## Lipids of human primary triple-negative breast cancer xenograft fragments after two days on the chick chorioallantoic membrane (negative-mode LC-MS)

Fresh fragments of a human primary triple-negative breast cancer, grown first as a patient-derived xenograft in mice, were placed onto the chorioallantoic membrane of fertilized chicken eggs. There they are vascularized by, and receive lipids from, the chick embryo. Fragments were harvested two days after engraftment, and their lipids were measured by reversed-phase LC-MS in negative ion mode.

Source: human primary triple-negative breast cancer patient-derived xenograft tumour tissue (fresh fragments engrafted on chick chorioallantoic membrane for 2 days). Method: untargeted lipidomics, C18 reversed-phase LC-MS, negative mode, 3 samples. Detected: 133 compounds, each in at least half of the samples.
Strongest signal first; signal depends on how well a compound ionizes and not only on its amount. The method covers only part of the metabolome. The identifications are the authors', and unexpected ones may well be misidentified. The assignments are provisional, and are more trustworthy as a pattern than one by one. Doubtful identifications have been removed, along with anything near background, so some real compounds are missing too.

- PC 16:0_18:1
- PC 18:0_20:4
- PC 16:0_20:4
- PC 16:0_18:2
- Cer 18:1;O2/16:0
- PC 18:1_18:1
- PC 18:0_18:2
- PC 18:0_18:1
- Cer 18:1;O2/24:0
- PC 16:0_16:0
- PC 16:0_20:3
- Cer 18:1;O2/24:1
- PI 18:0_20:4
- PC 14:0_18:1
- Cer 18:1;O2/22:0
- PC 16:0_16:1
- PC O-16:1_20:4
- PC 18:0_20:3
- PC O-16:1_18:1
- PC 18:0_22:6
- PC 18:1_18:2
- PE 18:1_20:4
- PE 18:0_22:6
- PE O-16:1_20:4
- PC 16:0_18:0
- PE 18:0_20:4
- PC 16:0_22:4
- PC O-16:1_18:2
- PC O-18:0_20:4
- PG 18:0_18:1
- Cer 18:1;O2/18:0
- PE 18:0_18:2
- PE 18:1_18:2
- PC O-16:0_20:4
- Cer 18:1;O2/23:0
- PE O-18:1_20:4
- LPC 16:0
- PC 14:0_16:0
- Cer 18:1;O2/20:0
- PE 18:0_18:1
- LPC 18:0
- PC O-18:1_16:0
- PE 16:0_18:2
- PE 16:0_22:4
- PC 18:0_22:4
- PG 18:1_18:2
- PC 18:2_18:2
- PE O-16:1_22:6
- PG 16:0_18:1
- PC 17:0_18:1
- HexCer 18:1;O2/16:0
- PE O-16:1_18:2
- PC 18:1_20:1
- PC O-18:1_20:4
- PE O-16:1_20:3
- PE O-16:1_22:4
- PC 16:0_17:1
- PE 18:1_22:4
- PC 18:1_20:3
- PC 16:1_18:2
- PC 16:0_17:0
- PC O-16:1_16:0
- PE O-18:1_22:6
- PE 16:0_20:4
- PC 16:1_16:1
- PC O-18:1_18:1
- PC O-16:0_16:0
- PE 16:0_22:6
- PC O-16:0_22:6
- PC O-16:0_18:2
- PE O-16:1_18:1
- PI 16:0_20:4
- PE 16:0_18:1
- PE O-18:1_22:5
- Hex2Cer 34:1;O2
- PE 18:0_20:3
- PI 18:0_18:2
- PC 17:0_18:2
- PE 16:1_18:2
- PE 18:0_22:5
- PC O-18:1_20:3
- PC 17:0_20:4
- PE O-18:1_18:2
- LPC 18:1
- PE O-18:1_18:1
- PC O-16:0_20:3
- PC 18:0_18:0
- PI 18:0_22:6
- PE 18:0_22:4
- PE O-18:1_22:4
- CL 18:1_18:1_18:2_18:2
- PE O-18:1_20:3
- PC O-18:0_18:1
- PC 15:0_18:0
- PC O-16:0_22:4
- PI 18:0_18:1
- PC 15:0_16:0
- LPC 20:4
- CL 18:1_18:2_18:2_18:2
- PI 18:1_20:4
- PC 18:1_22:4
- PI 16:0_20:3
- PI 16:0_18:1
- LPE 20:4
- Cer 18:0;O2/16:0
- LPC 18:2
- PI 18:0_22:4
- LacCer 18:1;O2/24:1
- LPE 18:0
- HexCer 18:1;O2/24:0
- PI 16:0_22:6
- PI 16:0_18:2
- PG 16:0_18:2
- PE 16:1_20:4
- PE 18:1_22:6
- PG 16:1_18:1
- CL 18:2_18:2_18:2_18:2
- PC 14:0_16:1
- PC O-18:1_18:2
- LacCer 18:1;O2/22:0
- PG 18:1_22:6
- CL 18:1_18:1_18:1_18:2
- PC 14:0_14:0
- PG 16:0_16:0
- LPC O-18:1
- LPC O-18:0
- LPC 20:3
- LPC O-16:0
- PE O-18:0_20:4
- HexCer 18:1;O2/24:1
- PE O-18:0_22:4
- PG 18:1_20:4
- PE 16:0_18:0

Phosphatidylcholines dominate, with PC 16:0_18:1 first, and the ceramide Cer 18:1;O2/16:0 ranks among the top five. Class-dependent ionization in negative mode shapes the ranking. The fragments may carry chick membrane tissue and mouse stroma besides human tumour cells.